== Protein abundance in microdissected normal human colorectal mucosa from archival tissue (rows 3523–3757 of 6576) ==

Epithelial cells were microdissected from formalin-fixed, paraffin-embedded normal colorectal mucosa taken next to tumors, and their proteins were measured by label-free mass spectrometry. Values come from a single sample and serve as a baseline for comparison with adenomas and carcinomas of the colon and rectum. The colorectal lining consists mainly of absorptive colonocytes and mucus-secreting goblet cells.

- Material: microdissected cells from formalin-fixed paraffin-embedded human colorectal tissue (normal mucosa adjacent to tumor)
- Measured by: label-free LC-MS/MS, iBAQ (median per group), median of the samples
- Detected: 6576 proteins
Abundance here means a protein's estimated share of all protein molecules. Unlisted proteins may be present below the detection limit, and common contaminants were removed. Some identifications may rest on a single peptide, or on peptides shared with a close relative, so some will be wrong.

ZPR1 [O75312]: 7.1 ppm; SFXN4 [Q6P4A7]: 7 ppm; CDC73 [Q6P1J9]: 7 ppm; RNPS1 [Q15287]: 7 ppm; PSMG4 [Q5JS54]: 7 ppm; MAPKAPK3 [Q16644]: 7 ppm; BTF3 [P20290]: 7 ppm; SART1 [O43290]: 7 ppm; GATB [O75879]: 7 ppm; PCDH1 [Q08174]: 7 ppm; KIAA0513 [O60268]: 7 ppm; PECR [Q9BY49]: 7 ppm; SDF2 [Q99470]: 7 ppm; EDC4 [Q6P2E9]: 7 ppm; NFIC [P08651]: 7 ppm; MATN2 [O00339]: 7 ppm; MCM5 [P33992]: 7 ppm; CERS2 [Q96G23]: 6.9 ppm; GEMIN6 [Q8WXD5]: 6.9 ppm; SPRYD7 [Q5W111]: 6.9 ppm; ADA [P00813]: 6.9 ppm; RNASEH2B [Q5TBB1]: 6.9 ppm; MCUR1 [Q96AQ8]: 6.9 ppm; TMEM59 [Q9BXS4]: 6.9 ppm.
KPNA6 [O60684]: 6.9 ppm; TPK1 [Q9H3S4]: 6.9 ppm; PIP4P1 [Q86T03]: 6.9 ppm; MYO5C [Q9NQX4]: 6.9 ppm; IPO7 [O95373]: 6.9 ppm; DPP4 [P27487]: 6.9 ppm; RRP9 [O43818]: 6.9 ppm; NFKB2 [Q00653]: 6.9 ppm; TOP2B [Q02880]: 6.9 ppm; TRAPPC2L [Q9UL33]: 6.9 ppm; CYP51A1 [Q16850]: 6.8 ppm; SDHAF3 [Q9NRP4]: 6.8 ppm; MALSU1 [Q96EH3]: 6.8 ppm; NUDT12 [Q9BQG2]: 6.8 ppm; GEMIN2 [O14893]: 6.8 ppm; SORBS1 [Q9BX66]: 6.8 ppm; PRNP [P04156]: 6.8 ppm; EPHB2 [P29323]: 6.8 ppm; MIA3 [Q5JRA6]: 6.8 ppm; CCDC134 [Q9H6E4]: 6.8 ppm; MPC1 [Q9Y5U8]: 6.8 ppm; PLEK [P08567]: 6.8 ppm; HSD17B7 [P56937]: 6.8 ppm; FYTTD1 [Q96QD9]: 6.7 ppm.
NOSIP [Q9Y314]: 6.7 ppm; RFC3 [P40938]: 6.7 ppm; UGT1A10 [Q9HAW8]: 6.7 ppm; TBL1XR1 [Q9BZK7]: 6.7 ppm; RAD50 [Q92878]: 6.7 ppm; GATM [P50440]: 6.7 ppm; NKIRAS2 [Q9NYR9]: 6.7 ppm; ARHGAP25 [P42331]: 6.7 ppm; EPS15L1 [Q9UBC2]: 6.7 ppm; TMEM9B [Q9NQ34]: 6.7 ppm; NGLY1 [Q96IV0]: 6.7 ppm; IL4I1 [Q96RQ9]: 6.7 ppm; PIK3R1 [P27986]: 6.7 ppm; EGFR [P00533]: 6.7 ppm; LMOD1 [P29536]: 6.7 ppm; EIF1AD [Q8N9N8]: 6.7 ppm; SIN3A [Q96ST3]: 6.7 ppm; ANTXR2 [P58335]: 6.7 ppm; RAB33B [Q9H082]: 6.7 ppm; UGT1A6 [P19224]: 6.6 ppm; HSPBP1 [Q9NZL4]: 6.6 ppm; CCDC9 [Q9Y3X0]: 6.6 ppm; PDPK1 [O15530]: 6.6 ppm; CPM [P14384]: 6.6 ppm.
RBM7 [Q9Y580]: 6.6 ppm; ANKRD44 [Q8N8A2]: 6.6 ppm; HVCN1 [Q96D96]: 6.6 ppm; CDC40 [O60508]: 6.6 ppm; EML3 [Q32P44]: 6.6 ppm; PPP2R5C [Q13362]: 6.5 ppm; SP3 [Q02447]: 6.5 ppm; MZT2B [Q6NZ67]: 6.5 ppm; HEATR3 [Q7Z4Q2]: 6.5 ppm; NOA1 [Q8NC60]: 6.5 ppm; RAB3GAP1 [Q15042]: 6.5 ppm; ST6GAL1 [P15907]: 6.5 ppm; FLYWCH2 [Q96CP2]: 6.5 ppm; BTD [P43251]: 6.5 ppm; MT-ND1 [P03886]: 6.5 ppm; NHEJ1 [Q9H9Q4]: 6.5 ppm; CASKIN2 [Q8WXE0]: 6.5 ppm; THOC7 [Q6I9Y2]: 6.5 ppm; CLCN3 [P51790]: 6.5 ppm; PTRH2 [Q9Y3E5]: 6.5 ppm; FAM32A [Q9Y421]: 6.5 ppm; PLBD2 [Q8NHP8]: 6.5 ppm; GLA [P06280]: 6.5 ppm; YIF1B [Q5BJH7]: 6.5 ppm.
MFN1 [Q8IWA4]: 6.4 ppm; PPP2CA [P67775]: 6.4 ppm; WASHC4 [Q2M389]: 6.4 ppm; PROCR [Q9UNN8]: 6.4 ppm; MORF4L2 [Q15014]: 6.4 ppm; GPRC5A [Q8NFJ5]: 6.4 ppm; ITPR3 [Q14573]: 6.4 ppm; BUD23 [O43709]: 6.4 ppm; WDR44 [Q5JSH3]: 6.4 ppm; CIAO3 [Q9H6Q4]: 6.4 ppm; DDX60 [Q8IY21]: 6.4 ppm; STAT5B [P51692]: 6.4 ppm; KPNA4 [O00629]: 6.4 ppm; ASCC3 [Q8N3C0]: 6.4 ppm; VPS51 [Q9UID3]: 6.3 ppm; ALDH3A1 [P30838]: 6.3 ppm; TCOF1 [Q13428]: 6.3 ppm; CPSF3 [Q9UKF6]: 6.3 ppm; COMMD8 [Q9NX08]: 6.3 ppm; YES1 [P07947]: 6.3 ppm; NRDC [O43847]: 6.3 ppm; CYP4F12 [Q9HCS2]: 6.3 ppm; C1S [P09871]: 6.3 ppm; PLPP1 [O14494]: 6.3 ppm.
CLCC1 [Q96S66]: 6.3 ppm; TIMMDC1 [Q9NPL8]: 6.3 ppm; CDC42EP1 [Q00587]: 6.3 ppm; TRA2A [Q13595]: 6.3 ppm; PDP1 [Q9P0J1]: 6.3 ppm; NUDT15 [Q9NV35]: 6.3 ppm; ALG3 [Q92685]: 6.3 ppm; ACSL4 [O60488]: 6.3 ppm; RANBP2 [P49792]: 6.2 ppm; SLMAP [Q14BN4]: 6.2 ppm; SF3B4 [Q15427]: 6.2 ppm; C2CD5 [Q86YS7]: 6.2 ppm; COL4A2 [P08572]: 6.2 ppm; GTPBP1 [O00178]: 6.2 ppm; DNAJC13 [O75165]: 6.2 ppm; GSDMA [Q96QA5]: 6.2 ppm; MYORG [Q6NSJ0]: 6.2 ppm; ERGIC2 [Q96RQ1]: 6.2 ppm; ZMAT2 [Q96NC0]: 6.2 ppm; PKIB [Q9C010]: 6.2 ppm; NDRG3 [Q9UGV2]: 6.2 ppm; CERS6 [Q6ZMG9]: 6.2 ppm; CD302 [Q8IX05]: 6.2 ppm; CTBS [Q01459]: 6.2 ppm.
CAMP [P49913]: 6.2 ppm; IDUA [P35475]: 6.1 ppm; CELF2 [O95319]: 6.1 ppm; SARG [Q9BW04]: 6.1 ppm; IMP3 [Q9NV31]: 6.1 ppm; POLI [Q9UNA4]: 6.1 ppm; GAPVD1 [Q14C86]: 6.1 ppm; STX8 [Q9UNK0]: 6.1 ppm; REEP3 [Q6NUK4]: 6.1 ppm; PTGS1 [P23219]: 6.1 ppm; WDR45B [Q5MNZ6]: 6.1 ppm; TACC1 [O75410]: 6.1 ppm; TRIM3 [O75382]: 6.1 ppm; BCL2L2 [Q92843]: 6 ppm; LBP [P18428]: 6 ppm; ITFG1 [Q8TB96]: 6 ppm; PTP4A2 [Q12974]: 6 ppm; EIF2B5 [Q13144]: 6 ppm; ZZEF1 [O43149]: 6 ppm; MT-ND5 [P03915]: 6 ppm; NCK2 [O43639]: 6 ppm; RPS19BP1 [Q86WX3]: 6 ppm; SERPINB7 [O75635]: 6 ppm; AS3MT [Q9HBK9]: 6 ppm.
POLG [P54098]: 6 ppm; TUBB8 [Q3ZCM7]: 6 ppm; TRIM21 [P19474]: 6 ppm; CXADR [P78310]: 5.9 ppm; GDA [Q9Y2T3]: 5.9 ppm; VPS50 [Q96JG6]: 5.9 ppm; APOBEC3C [Q9NRW3]: 5.9 ppm; TMEM245 [Q9H330]: 5.9 ppm; IFT20 [Q8IY31]: 5.9 ppm; SH3BP2 [P78314]: 5.9 ppm; CDK9 [P50750]: 5.9 ppm; STX18 [Q9P2W9]: 5.9 ppm; VPS33A [Q96AX1]: 5.9 ppm; MRM3 [Q9HC36]: 5.9 ppm; NUDT9 [Q9BW91]: 5.9 ppm; ZC3H11A [O75152]: 5.9 ppm; SOAT1 [P35610]: 5.9 ppm; LYSMD2 [Q8IV50]: 5.8 ppm; EXOSC4 [Q9NPD3]: 5.8 ppm; SMTN [P53814]: 5.8 ppm; CCDC9B [Q6ZUT6]: 5.8 ppm; NACC1 [Q96RE7]: 5.8 ppm; DPF2 [Q92785]: 5.8 ppm; FCSK [Q8N0W3]: 5.8 ppm.
IGFBP7 [Q16270]: 5.8 ppm; XRCC1 [P18887]: 5.8 ppm; THAP4 [Q8WY91]: 5.8 ppm; A2ML1 [A8K2U0]: 5.8 ppm; HYI [Q5T013]: 5.8 ppm; PDZD11 [Q5EBL8]: 5.8 ppm; MARS2 [Q96GW9]: 5.7 ppm; TMEM160 [Q9NX00]: 5.7 ppm; FAM210A [Q96ND0]: 5.7 ppm; ACAD10 [Q6JQN1]: 5.7 ppm; MIA2 [Q96PC5]: 5.7 ppm; ARMC8 [Q8IUR7]: 5.7 ppm; BYSL [Q13895]: 5.7 ppm; NADK [O95544]: 5.7 ppm; FBXL8 [Q96CD0]: 5.7 ppm; SRSF11 [Q05519]: 5.7 ppm; ENY2 [Q9NPA8]: 5.7 ppm; SCGB1D2 [O95969]: 5.7 ppm; NUDT6 [P53370]: 5.7 ppm; ARL15 [Q9NXU5]: 5.7 ppm; PPP4C [P60510]: 5.7 ppm; DTWD2 [Q8NBA8]: 5.7 ppm; RPS6KB1 [P23443]: 5.7 ppm; PWP1 [Q13610]: 5.7 ppm.
CNOT7 [Q9UIV1]: 5.7 ppm; AIFM2 [Q9BRQ8]: 5.6 ppm; OS9 [Q13438]: 5.6 ppm; NES [P48681]: 5.6 ppm; ASNS [P08243]: 5.6 ppm; CKS1B [P61024]: 5.6 ppm; RNF170 [Q96K19]: 5.6 ppm; SAAL1 [Q96ER3]: 5.6 ppm; PDF [Q9HBH1]: 5.6 ppm; PRKAB1 [Q9Y478]: 5.6 ppm; NRBP1 [Q9UHY1]: 5.6 ppm; PHF6 [Q8IWS0]: 5.6 ppm; MPP7 [Q5T2T1]: 5.6 ppm; AMACR [Q9UHK6]: 5.6 ppm; AKT1 [P31749]: 5.6 ppm; NOX1 [Q9Y5S8]: 5.6 ppm; RBMS1 [P29558]: 5.6 ppm; BLOC1S4 [Q9NUP1]: 5.5 ppm; TBPL1 [P62380]: 5.5 ppm.